**DGDG 36:4**

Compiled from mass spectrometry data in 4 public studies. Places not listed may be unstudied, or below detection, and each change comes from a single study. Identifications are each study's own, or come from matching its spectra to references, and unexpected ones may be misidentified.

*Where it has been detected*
* seedling (Arabidopsis thaliana) — 1 study
* seed (Chenopodium album) — 1 study
* seed (Chenopodium formosanum) — 1 study
* seed (Chenopodium quinoa) — 1 study
* leaf (Solanum lycopersicum) — 1 study
* fruit pericarp (Solanum lycopersicum) — 1 study
* ocean water column (microbial community) — 1 study

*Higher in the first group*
* ahp2,3,5 triple mutant vs wild type, without NaCl [whole 11-day-old Arabidopsis thaliana seedlings grown on agar plates]: 2.3× (n=5)
* arr1,10,12 triple mutant vs wild type, without NaCl [whole 11-day-old Arabidopsis thaliana seedlings grown on agar plates]: 1.5× (n=5)
* ahp2,3,5 triple mutant vs wild type, both 200 mM NaCl for 24 h [whole 11-day-old Arabidopsis thaliana seedlings grown on agar plates]: 1.7× (n=5)
* arr1,10,12 triple mutant vs wild type, both 200 mM NaCl for 24 h [whole 11-day-old Arabidopsis thaliana seedlings grown on agar plates]: 1.5× (n=5)